Title: Metabolites in colonic contents of saline-treated control C57BL/6 mice, LC-MS positive mode

Colonic contents were taken from male C57BL/6 control mice in a study testing an aqueous Artemisia argyi extract against lipopolysaccharide-induced acute lung injury. These animals received no extract and had sterile saline instilled into the trachea, and were sampled eight hours afterwards. Gut contents hold host-derived, dietary and bacterial metabolites together.

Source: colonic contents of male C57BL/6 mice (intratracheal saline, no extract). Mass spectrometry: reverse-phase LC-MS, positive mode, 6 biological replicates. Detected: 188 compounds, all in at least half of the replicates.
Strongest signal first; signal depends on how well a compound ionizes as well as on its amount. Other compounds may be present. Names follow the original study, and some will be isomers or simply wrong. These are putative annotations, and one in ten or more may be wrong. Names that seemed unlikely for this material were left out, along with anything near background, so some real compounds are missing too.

rank,name
1,LPC 18:0
2,LPE 16:0
3,Isoleucine
4,LPC 18:1
5,LPC 18:2
6,Sphingosine
7,Urobilin
8,Proline
9,Tyrosine
10,LPC 16:1
11,Deoxyadenosine
12,Kynurenic acid
13,Leu-Pro
14,LPE 18:1
15,Spermidine
16,Citrulline
17,Sphinganine
18,Phe-Pro
19,LPC 17:0
20,Methionine
21,CAR 16:0
22,Pantothenic acid
23,CAR 18:0
24,CAR 18:1
25,Valine
26,N-Acetylmuramic acid
27,Creatine
28,5-Hydroxyindoleacetic acid
29,Pyroglutamic acid
30,"12,13-DiHOME"
31,Palmitoylethanolamide
32,Uracil
33,N-Acetylneuraminic acid
34,CAR 16:1
35,Thr-Pro
36,Tyr-Pro
37,Val-Pro
38,Arg-Pro
39,Dimethylarginine
40,Threonine
41,Lys-Pro
42,Adenosine
43,LPC 15:0
44,LPC 14:0
45,"3,7-Dihydroxy-12-oxocholanoic acid"
46,Cytosine
47,LPC 20:4
48,N-Acetylglucosamine
49,Stearoyl ethanolamide
50,Glycitein
51,His-Pro
52,Riboflavin
53,Genistein
54,Pro-Ala
55,Stercobilin
56,N2-Acetyllysine
57,Deoxycarnitine
58,Glutamine
59,Carnitine
60,Daidzein
61,N1-Acetylspermidine
62,gamma-Glu-Leu
63,GABA
64,CAR 14:0
65,LPC 22:6
66,Leu-Glu
67,4-Hydroxyproline
68,gamma-Glu-Val
69,Ser-Tyr
70,Leu-Val
71,Methionine sulfoxide
72,Glycerophosphocholine
73,Ala-Pro
74,gamma-Glu-Phe
75,Guanine
76,N-Acetylarginine
77,Histamine
78,Asp-Val
79,Histidine
80,Creatinine
81,Gly-Leu
82,Tyr-Val
83,His-Leu
84,N-Acetylornithine
85,Val-Val
86,Ser-Ile
87,Lys-Leu
88,Val-Leu
89,Indole-3-carboxaldehyde
90,Ile-Leu
91,Glu-Ala
92,Ile-Arg
93,Gly-Pro
94,Lys-Phe
95,Lys-Ile
96,Pro-Met
97,Thr-Ile
98,N-Acetylcadaverine
99,Enterolactone
100,N-Acetylputrescine
101,Phe-Glu
102,Gly-Ile
103,Arg-Leu
104,Pro-Ser
105,Asn-Leu
106,Gln-Ile
107,5-Acetamidovaleric acid
108,Thr-Thr
109,Biliverdin
110,Tyr-Ala
111,Thr-Glu
112,"N6,N6,N6-Trimethyllysine"
113,N6-Acetyllysine
114,Asn-Phe
115,N-Acetylhistamine
116,Arg-Phe
117,CAR 2:0
118,Leu-Asp
119,Asp-Ile
120,2-Aminoadipic acid
121,CAR 12:0
122,Val-Lys
123,His-Phe
124,Ile-Ser
125,Ile-Thr
126,Ile-Ile
127,Ile-Ala
128,Thr-Gln
129,His-Val
130,Tyr-Leu
131,Ala-Leu
132,Leu-Ile
133,Ser-Glu
134,Tryptamine
135,Gly-Val
136,Asn-Ile
137,Thr-Phe
138,CAR 4:0
139,Ala-Ala
140,Ala-Tyr
141,Val-Arg
142,Arg-Tyr
143,Diaminopimelic acid
144,Phe-Ile
145,Equol
146,Ile-Trp
147,Cer 34:1;O2
148,Cytidine
149,Val-Ser
150,Thr-Lys
151,Pyridoxine
152,5-Hydroxytryptophan
153,Phe-Gly
154,Asp-Leu
155,Pyridoxal
156,Gly-Trp
157,Glu-Ile
158,Ala-Phe
159,Cyclo(Pro-Val)
160,Indole-3-acetic acid
161,Leu-Thr
162,Biotin
163,Nicotinamide
164,Ser-Trp
165,Gly-Met
166,Glycine
167,Trp-Trp
168,Gln-Leu
169,Gly-Lys
170,Ile-Met
171,Trp-Ala
172,Trp-Ile
173,Indolelactic acid
174,Trp-Val
175,Serotonin
176,Ala-Trp
177,Val-Thr
178,Leu-Trp
179,Gln-Val
180,N-Acetylmethionine
181,Tyr-Phe
182,Trp-Gly
183,5'-Methylthioadenosine
184,Val-Met
185,3-(3-Hydroxyphenyl)propanoic acid
186,Phenethylamine
187,Met-Ile
188,Tyramine

Lysophosphatidylcholines and lysophosphatidylethanolamines rank among the most intense features, alongside free amino acids such as isoleucine, proline and tyrosine. Urobilin and stercobilin, bacterial reduction products of bilirubin, are present, as are soy isoflavones (genistein, daidzein, glycitein) and equol, a gut bacterial metabolite of daidzein. Identifications are untargeted database matches and should be treated as tentative.